## PG 16:1_18:0

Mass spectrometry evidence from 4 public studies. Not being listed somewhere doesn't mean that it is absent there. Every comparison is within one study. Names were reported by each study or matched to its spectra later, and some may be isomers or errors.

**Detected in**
- HEK293T cells (Homo sapiens): 1 study
- NCI-H460 cells (Homo sapiens): 1 study
- SW1990 cells (Homo sapiens): 1 study

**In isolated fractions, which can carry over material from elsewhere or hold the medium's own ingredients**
- brain, synaptic junctions (Mus musculus): 1 study